## Liver metabolites of high- versus low-altitude Phrynocephalus vlangalii lizards (HILIC LC-MS, negative mode)

Adult male toad-headed lizards (Phrynocephalus vlangalii), a viviparous agamid native to the Qinghai–Tibet Plateau, were caught in July at 4250 m and at 2960 m. Their livers were frozen on site and profiled by untargeted hydrophilic-interaction LC-MS in negative ion mode. The high site imposes lower oxygen pressure, colder temperatures and stronger UV than the low site.

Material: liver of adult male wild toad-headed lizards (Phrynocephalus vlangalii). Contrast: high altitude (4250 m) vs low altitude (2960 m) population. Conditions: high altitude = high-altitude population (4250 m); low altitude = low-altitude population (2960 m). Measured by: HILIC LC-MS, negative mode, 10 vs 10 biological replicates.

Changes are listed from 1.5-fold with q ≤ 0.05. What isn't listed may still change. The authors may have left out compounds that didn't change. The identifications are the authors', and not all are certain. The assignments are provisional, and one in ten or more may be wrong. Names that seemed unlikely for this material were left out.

Of 24 compounds compared, 7 were higher and 5 lower in “high altitude” than in “low altitude”.

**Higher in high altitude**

| metabolite | fold change | consistent replicates |
| --- | --- | --- |
| AMP | 2.4× | 9/10 |
| Serine | 2.2× | 9/10 |
| IMP | 2.1× | 9/10 |
| GMP | 2× | 9/10 |
| Glucose 6-phosphate | 1.8× | 9/10 |
| N-Acetylglutamic acid | 1.8× | 8/10 |
| UDP-galactose | 1.7× | 9/10 |

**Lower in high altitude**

| name | fold change | consistent replicates |
| --- | --- | --- |
| Guanosine | 1.8× | 9/10 |
| Ribose | 1.7× | 8/10 |
| cis-Vaccenic acid | 1.6× | 9/10 |
| Uridine | 1.5× | 9/10 |
| 3-Hydroxy-3-methylglutaric acid | 1.5× | 10/10 |

The purine nucleotides AMP, IMP and GMP are higher in high-altitude livers, while the nucleosides guanosine and uridine and free ribose are lower. The animals are wild-caught from two separate localities, so differences in diet and local conditions beyond altitude may contribute.